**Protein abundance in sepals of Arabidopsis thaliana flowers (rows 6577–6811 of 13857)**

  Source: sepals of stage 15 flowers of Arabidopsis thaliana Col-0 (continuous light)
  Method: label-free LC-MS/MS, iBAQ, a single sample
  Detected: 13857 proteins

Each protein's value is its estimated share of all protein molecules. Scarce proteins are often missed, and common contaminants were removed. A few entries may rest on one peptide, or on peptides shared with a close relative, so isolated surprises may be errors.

| rank | gene name | description | abundance (ppm) |
| --- | --- | --- | --- |
| 6577 | MED25 | Mediator of RNA polymerase II transcription subunit 25 | 6.8 |
| 6578 | TFIIA-S | Transcription initiation factor IIA subunit 2 | 6.8 |
| 6579 | CML23 | Probable calcium-binding protein CML23 | 6.8 |
| 6580 | RP2 | Pyruvate, phosphate dikinase regulatory protein 2 | 6.8 |
| 6581 | At1g27752 | Ubiquitin system component Cue protein | 6.8 |
| 6582 | At5g41870 | At5g41870 | 6.8 |
| 6583 | BHLH81 | Transcription factor bHLH81 | 6.8 |
| 6584 | At1g79640 | Protein kinase superfamily protein | 6.8 |
| 6585 | CRK3 | Cysteine-rich receptor-like protein kinase 3 | 6.8 |
| 6586 | WPP1 | WPP domain-containing protein 1 | 6.8 |
| 6587 | At2g14110 | Haloacid dehalogenase-like hydrolase (HAD) superfamily protein | 6.8 |
| 6588 | ELF6 | Lysine-specific demethylase ELF6 | 6.8 |
| 6589 | CAR6 | Protein C2-DOMAIN ABA-RELATED 6 | 6.8 |
| 6590 | At4g23885 | Uncharacterized protein | 6.8 |
| 6591 | SIA1 | Sialyltransferase-like protein 1 | 6.8 |
| 6592 | At3g62580 | Late embryogenesis abundant protein (LEA) family protein | 6.8 |
| 6593 | At2g38180 | GDSL esterase/lipase At2g38180 | 6.8 |
| 6594 | At3g62140 | FAM192A/Fyv6 N-terminal domain-containing protein | 6.8 |
| 6595 | NUP96 | Nuclear pore complex protein NUP96 | 6.8 |
| 6596 | XXT5 | Probable xyloglucan 6-xylosyltransferase 5 | 6.8 |
| 6597 | At2g03430 | Putative ankyrin | 6.8 |
| 6598 | DI19-1 | Protein DEHYDRATION-INDUCED 19 | 6.8 |
| 6599 | KAKU4 | Protein KAKU4 | 6.7 |
| 6600 | HIPL2 | HIPL2 protein | 6.7 |
| 6601 | At2g44970 | Uncharacterized protein At2g44970 | 6.7 |
| 6602 | At1g72340 | Translation initiation factor eIF2B subunit alpha | 6.7 |
| 6603 | AAP6 | Amino acid permease 6 | 6.7 |
| 6604 | ELD1 | Glycosyltransferase-like KOBITO 1 | 6.7 |
| 6605 | At3g22210 | At3g22210 | 6.7 |
| 6606 | At5g44400 | Berberine bridge enzyme-like 26 | 6.7 |
| 6607 | ZHD1 | Zinc-finger homeodomain protein 1 | 6.7 |
| 6608 | ATI2 | ATG8-interacting protein 2 | 6.7 |
| 6609 | At3g28040 | Probably inactive leucine-rich repeat receptor-like protein kinase At3g28040 | 6.7 |
| 6610 | MGL | Methionine gamma-lyase | 6.7 |
| 6611 | At2g47250 | Probable pre-mRNA-splicing factor ATP-dependent RNA helicase DEAH3 | 6.7 |
| 6612 | At3g28670 | At3g28670 | 6.7 |
| 6613 | At2g21480 | Probable receptor-like protein kinase At2g21480 | 6.7 |
| 6614 | At1g73240 | Nucleoporin protein Ndc1-Nup protein | 6.7 |
| 6615 | At1g48460 | Uncharacterized protein | 6.7 |
| 6616 | B'KAPPA | Serine/threonine protein phosphatase 2A 57 kDa regulatory subunit B' kappa isoform | 6.7 |
| 6617 | At5g59960 | K-stimulated pyrophosphate-energized sodium pump protein | 6.7 |
| 6618 | PHOX1 | Protein PHOX1 | 6.7 |
| 6619 | FLZ6 | FCS-Like Zinc finger 6 | 6.7 |
| 6620 | TCP8 | Transcription factor TCP8 | 6.7 |
| 6621 | ACS12 | Probable aminotransferase ACS12 | 6.7 |
| 6622 | CPI1 | Cycloeucalenol cycloisomerase | 6.7 |
| 6623 | WIP3 | WPP domain-interacting protein 3 | 6.7 |
| 6624 | At2g31800 | Protein kinase domain-containing protein | 6.7 |
| 6625 | At5g09270 | (thale cress) hypothetical protein | 6.7 |
| 6626 | RH46 | DEAD-box ATP-dependent RNA helicase 46 | 6.7 |
| 6627 | At5g58300 | Probable inactive receptor kinase At5g58300 | 6.7 |
| 6628 | GPAT8 | Probable glycerol-3-phosphate acyltransferase 8 | 6.7 |
| 6629 | ACR3 | ACT domain-containing protein ACR3 | 6.7 |
| 6630 | AT5G43310 |  | 6.7 |
| 6631 | At4g29240 | Cell wall hydroxyproline-rich glycoprotein | 6.7 |
| 6632 | At3g08910 | J domain-containing protein | 6.7 |
| 6633 | CID7 | Polyadenylate-binding protein-interacting protein 7 | 6.6 |
| 6634 | NUP88 | Nuclear pore complex protein NUP88 | 6.6 |
| 6635 | AHP5 | Histidine-containing phosphotransfer protein 5 | 6.6 |
| 6636 | RPS16B | Small ribosomal subunit protein uS9y | 6.6 |
| 6637 | At4g05540 | P-loop containing nucleoside triphosphate hydrolases superfamily protein | 6.6 |
| 6638 | At1g60620 | DNA-directed RNA polymerases I and III subunit RPAC1 | 6.6 |
| 6639 | At2g04650 | Uncharacterized protein | 6.6 |
| 6640 | At4g15640 | Adenylyl cyclase | 6.6 |
| 6641 | At4g04750 | Sugar transporter ERD6-like 14 | 6.6 |
| 6642 | At3g08947 | ARM repeat superfamily protein | 6.6 |
| 6643 | IQD32 | Protein IQ-DOMAIN 32 | 6.6 |
| 6644 | XTH22 | Xyloglucan endotransglucosylase/hydrolase protein 22 | 6.6 |
| 6645 | SPH3 | S-protein homolog 3 | 6.6 |
| 6646 | OFUT39 | O-fucosyltransferase 39 | 6.6 |
| 6647 | At1g71180 | Probable 3-hydroxyisobutyrate dehydrogenase-like 3, mitochondrial | 6.6 |
| 6648 | At5g55960 | Transmembrane protein 245 | 6.6 |
| 6649 | At3g50370 | Uncharacterized protein | 6.6 |
| 6650 | FTSHI3 | Probable inactive ATP-dependent zinc metalloprotease FTSHI 3, chloroplastic | 6.6 |
| 6651 | RPP2D | Large ribosomal subunit protein P2w | 6.6 |
| 6652 | SMXL2 | Protein SMAX1-LIKE 2 | 6.6 |
| 6653 | At1g26750 | Small ribosomal subunit protein mS23 | 6.6 |
| 6654 | RUS1 | Protein root UVB sensitive 1, chloroplastic | 6.6 |
| 6655 | At4g31350 | Core-2/I-branching beta-1,6-N-acetylglucosaminyltransferase family protein | 6.6 |
| 6656 | At3g09890 | (thale cress) hypothetical protein | 6.6 |
| 6657 | POB1 | BTB/POZ domain-containing protein POB1 | 6.6 |
| 6658 | HUA1 | Zinc finger CCCH domain-containing protein 37 | 6.5 |
| 6659 | ENY | Zinc finger protein ENHYDROUS | 6.5 |
| 6660 | AT1G10300 |  | 6.5 |
| 6661 | TON2 | Probable serine/threonine-protein phosphatase 2A regulatory subunit B'' subunit TON2 | 6.5 |
| 6662 | At1g10865 | Cytochrome C oxidase assembly factor | 6.5 |
| 6663 | PAP22 | Purple acid phosphatase 22 | 6.5 |
| 6664 | 3BETAHSD/D1 | 3beta-hydroxysteroid-dehydrogenase/decarboxylase isoform 1 | 6.5 |
| 6665 | At4g04180 | P-loop containing nucleoside triphosphate hydrolases superfamily protein | 6.5 |
| 6666 | RBL9 | RHOMBOID-like protein 9, chloroplastic | 6.5 |
| 6667 | At1g67325 | RanBP2-type zinc finger protein At1g67325 | 6.5 |
| 6668 | OASA2 | Putative inactive cysteine synthase 2 | 6.5 |
| 6669 | 4CLL8 | 4-coumarate--CoA ligase-like 8 | 6.5 |
| 6670 | At5g66010 | RRM domain-containing protein | 6.5 |
| 6671 | TBL26 | Protein trichome birefringence-like 26 | 6.5 |
| 6672 | At5g37590 | Tetratricopeptide repeat (TPR)-like superfamily protein | 6.5 |
| 6673 | At3g52050 | Uncharacterized protein At3g52050 | 6.5 |
| 6674 | GSTL1 | Glutathione S-transferase L1 | 6.5 |
| 6675 | At5g15980 | Small ribosomal subunit protein mS81 (rPPR8) | 6.5 |
| 6676 | BBD2 | Bifunctional nuclease 2 | 6.5 |
| 6677 | AT2G17240 |  | 6.5 |
| 6678 | PHO1-H8 | Phosphate transporter PHO1 homolog 8 | 6.5 |
| 6679 | RBL4 | RHOMBOID-like protein 4 | 6.5 |
| 6680 | SIK1 | Serine/threonine-protein kinase 1 | 6.5 |
| 6681 | PP2A10 | Protein PHLOEM PROTEIN 2-LIKE A10 | 6.5 |
| 6682 | At4g38260 | (thale cress) hypothetical protein | 6.5 |
| 6683 | URGT1 | UDP-rhamnose/UDP-galactose transporter 1 | 6.5 |
| 6684 | At3g49601 | Pre-mRNA-splicing factor | 6.5 |
| 6685 | SCRL20 | Putative defensin-like protein 236 | 6.5 |
| 6686 | AIPP3 | ASI1-immunoprecipitated protein 3 | 6.5 |
| 6687 | ECI3 | Enoyl-CoA delta isomerase 3 | 6.5 |
| 6688 | At5g22040 | At5g22040 | 6.5 |
| 6689 | At1g73200 | SMP-LTD domain-containing protein | 6.5 |
| 6690 | At3g04760 | Pentatricopeptide repeat-containing protein At3g04760, chloroplastic | 6.5 |
| 6691 | CYSTM12 | Protein CYSTEINE-RICH TRANSMEMBRANE MODULE 12 | 6.5 |
| 6692 | COBL7 | COBRA-like protein 7 | 6.5 |
| 6693 | ANTR4 | Probable anion transporter 4, chloroplastic | 6.4 |
| 6694 | At1g31830 | Probable polyamine transporter At1g31830 | 6.4 |
| 6695 | SYD | Chromatin structure-remodeling complex protein SYD | 6.4 |
| 6696 | At4g24880 | Snurportin-1 | 6.4 |
| 6697 | ABCI21 | ABC transporter I family member 21 | 6.4 |
| 6698 | UGT74F1 | Flavonol 7-O-beta-glucosyltransferase UGT74F1 | 6.4 |
| 6699 | At1g23670 | OBP32pep protein, putative (DUF220) | 6.4 |
| 6700 | CP2 | 2-oxoglutarate and iron-dependent oxygenase domain-containing protein CP2 | 6.4 |
| 6701 | ATXR2 | Histone-lysine N-methyltransferase ATXR2 | 6.4 |
| 6702 | YSL7 | Probable metal-nicotianamine transporter YSL7 | 6.4 |
| 6703 | LCR1 | Defensin-like protein 147 | 6.4 |
| 6704 | APUM2 | Pumilio homolog 2 | 6.4 |
| 6705 | CYP90A1 | 3beta,22alpha-dihydroxysteroid 3-dehydrogenase | 6.4 |
| 6706 | At2g36410 | Expressed protein | 6.4 |
| 6707 | STP7 | Sugar transport protein 7 | 6.4 |
| 6708 | PHYE | Phytochrome E | 6.4 |
| 6709 | MKP1 | Protein-tyrosine-phosphatase MKP1 | 6.4 |
| 6710 | At5g10060 | Uncharacterized protein At5g10060 | 6.4 |
| 6711 | At1g04900 | Protein arginine methyltransferase NDUFAF7 | 6.4 |
| 6712 | At1g55630 | Pentatricopeptide repeat-containing protein At1g55630 | 6.4 |
| 6713 | At4g32920 | Uncharacterized protein AT4g32920 | 6.4 |
| 6714 | At3g11880 | AT3g11880/F26K24_17 | 6.4 |
| 6715 | SCYL2B | SCY1-like protein 2 B | 6.4 |
| 6716 | GUX3 | Putative UDP-glucuronate:xylan alpha-glucuronosyltransferase 3 | 6.4 |
| 6717 | CPK9 | Calcium-dependent protein kinase 9 | 6.4 |
| 6718 | NFYB3 | Nuclear transcription factor Y subunit B-3 | 6.4 |
| 6719 | SMG7 | Nonsense-mediated mRNA decay factor SMG7 | 6.4 |
| 6720 | At5g57000 | Uncharacterized protein At5g57000 | 6.4 |
| 6721 | At4g36010 | Pathogenesis-related thaumatin superfamily protein | 6.4 |
| 6722 | At4g38650 | GH10 domain-containing protein | 6.4 |
| 6723 | At5g13350 | (thale cress) hypothetical protein | 6.4 |
| 6724 | TBL16 | Protein trichome birefringence-like 16 | 6.4 |
| 6725 | At1g21660 | AT1G21660 protein | 6.4 |
| 6726 | TPS10 | Probable alpha,alpha-trehalose-phosphate synthase [UDP-forming] 10 | 6.4 |
| 6727 | RUS2 | Protein root UVB sensitive 2, chloroplastic | 6.3 |
| 6728 | NANMT1 | Nicotinate N-methyltransferase 1 | 6.3 |
| 6729 | SSL8 | Protein STRICTOSIDINE SYNTHASE-LIKE 8 | 6.3 |
| 6730 | At1g32730 | Electron carrier/iron ion-binding protein | 6.3 |
| 6731 | AT5G17910 |  | 6.3 |
| 6732 | At1g04985 | (thale cress) hypothetical protein | 6.3 |
| 6733 | ELP1 | Elongator complex protein 1 | 6.3 |
| 6734 | At2g33600 | CRL2 | 6.3 |
| 6735 | At1g68730 | DNL-type domain-containing protein | 6.3 |
| 6736 | At5g61220 | (thale cress) hypothetical protein | 6.3 |
| 6737 | PRP2 | Proline-rich protein 2 | 6.3 |
| 6738 | AT5G50340 |  | 6.3 |
| 6739 | PIRL1 | Plant intracellular Ras-group-related LRR protein 1 | 6.3 |
| 6740 | CLAMT | Carlactonoate CLA methyltransferase | 6.3 |
| 6741 | XI-1 | Myosin-5 | 6.3 |
| 6742 | At2g43540 | At2g43540 | 6.3 |
| 6743 | At4g30845 | (thale cress) hypothetical protein | 6.3 |
| 6744 | RFC1 | Replication factor C subunit 1 | 6.3 |
| 6745 | PPR4 | Pentatricopeptide repeat-containing protein At5g04810, chloroplastic | 6.3 |
| 6746 | DCP2 | mRNA-decapping enzyme subunit 2 | 6.3 |
| 6747 | THO7B | THO complex subunit 7B | 6.3 |
| 6748 | HPTG1 | Hydroxyproline O-galactosyltransferase HPGT1 | 6.3 |
| 6749 | MSI5 | WD-40 repeat-containing protein MSI5 | 6.3 |
| 6750 | At4g03130 | BRCT domain-containing DNA repair protein | 6.3 |
| 6751 | At3g09470 | UNC93-like protein 3 | 6.3 |
| 6752 | AN | C-terminal binding protein AN | 6.3 |
| 6753 | At3g08960 | ARM repeat superfamily protein | 6.3 |
| 6754 | FGT1 | Protein FORGETTER 1 | 6.3 |
| 6755 | PRA1A3 | PRA1 family protein A3 | 6.3 |
| 6756 | PDLP6 | Plasmodesmata-located protein 6 | 6.3 |
| 6757 | At2g15270 | PRKR-interacting protein 1 | 6.3 |
| 6758 | TFCD | Tubulin-folding cofactor D | 6.3 |
| 6759 | At4g13150 | Transmembrane protein | 6.3 |
| 6760 | SAP9 | Zinc finger A20 and AN1 domain-containing stress-associated protein 9 | 6.3 |
| 6761 | RRP44A | Exosome complex exonuclease RRP44 homolog A | 6.3 |
| 6762 | GASA11 | Gibberellin-regulated protein 11 | 6.3 |
| 6763 | At1g15410 | Uncharacterized protein At1g15410 | 6.3 |
| 6764 | CBSDUFCH1 | Putative DUF21 domain-containing protein At3g13070, chloroplastic | 6.3 |
| 6765 | PREP2 | Presequence protease 2, chloroplastic/mitochondrial | 6.3 |
| 6766 | LUG | Transcriptional corepressor LEUNIG | 6.3 |
| 6767 | SWEET13 | Bidirectional sugar transporter SWEET13 | 6.2 |
| 6768 | At1g19690 | At1g19690 | 6.2 |
| 6769 | OSCA1.8 | Hyperosmolality-gated Ca2+ permeable channel 1.8 | 6.2 |
| 6770 | TUN | UDP-glycosyltransferase TURAN | 6.2 |
| 6771 | GAE2 | UDP-glucuronate 4-epimerase 2 | 6.2 |
| 6772 | ACS10 | Probable aminotransferase ACS10 | 6.2 |
| 6773 | At5g58005 | Cytochrome c oxidase, subunit Vib family protein | 6.2 |
| 6774 | At2g25910 | 3'-5' exonuclease domain-containing protein / K homology domain-containing protein / KH domain-containing protein | 6.2 |
| 6775 | PPD7 | PsbP domain-containing protein 7, chloroplastic | 6.2 |
| 6776 | At3g04490 | Exportin-4 | 6.2 |
| 6777 | At1g12930 | Exportin-1/Importin-beta-like domain-containing protein | 6.2 |
| 6778 | PAH1 | Phosphatidate phosphatase PAH1 | 6.2 |
| 6779 | NET2D | Protein NETWORKED 2D | 6.2 |
| 6780 | ARID4 | AT-rich interactive domain-containing protein 4 | 6.2 |
| 6781 | MLO2 | MLO-like protein 2 | 6.2 |
| 6782 | At4g38550 | Phospholipase-like protein (PEARLI 4) family protein | 6.2 |
| 6783 | PIR | Protein PIR | 6.2 |
| 6784 | AT5G38600 |  | 6.2 |
| 6785 | RPS2D | Small ribosomal subunit protein uS5w | 6.2 |
| 6786 | AT5G39600 |  | 6.2 |
| 6787 | FATB | Palmitoyl-acyl carrier protein thioesterase, chloroplastic | 6.2 |
| 6788 | At4g02630 | non-specific serine/threonine protein kinase | 6.2 |
| 6789 | At3g54085 | At3g54082 | 6.2 |
| 6790 | TCP22 | Transcription factor TCP22 | 6.2 |
| 6791 | ESP1 |  | 6.2 |
| 6792 | CID4 | Polyadenylate-binding protein-interacting protein 4 | 6.2 |
| 6793 | CML24 | Calcium-binding protein CML24 | 6.2 |
| 6794 | At5g24760 | Alcohol dehydrogenase-like 6 | 6.2 |
| 6795 | ALD1 | Aminotransferase ALD1, chloroplastic | 6.2 |
| 6796 | EPSIN3 | Clathrin interactor EPSIN 3 | 6.2 |
| 6797 | At5g48680 | At5g48680 | 6.2 |
| 6798 | At1g77840 | Probable eukaryotic translation initiation factor 5-2 | 6.2 |
| 6799 | GRXC13 | Glutaredoxin-C13 | 6.2 |
| 6800 | At3g08980 | Mitochondrial inner membrane protease subunit 2 | 6.2 |
| 6801 | At3g12685 | Acid phosphatase/vanadium-dependent haloperoxidase-related protein | 6.2 |
| 6802 | At3g56210 | ARM repeat superfamily protein | 6.2 |
| 6803 | AKHSDH2 | Bifunctional aspartokinase/homoserine dehydrogenase 2, chloroplastic | 6.2 |
| 6804 | FBN5 | Fibrillin-5, chloroplastic | 6.2 |
| 6805 | At3g61480 | Quinoprotein amine dehydrogenase, beta chain-like RIC1-like guanyl-nucleotide exchange factor | 6.2 |
| 6806 | KIN1 | Stress-induced protein KIN1 | 6.2 |
| 6807 | BASS6 | Probable sodium/metabolite cotransporter BASS6, chloroplastic | 6.1 |
| 6808 | DTX16 | Protein DETOXIFICATION 16 | 6.1 |
| 6809 | APK4 | Adenylyl-sulfate kinase 4, chloroplastic | 6.1 |
| 6810 | At5g38890 | At5g38890 | 6.1 |
| 6811 | PNP2 | Polyribonucleotide nucleotidyltransferase 2, mitochondrial | 6.1 |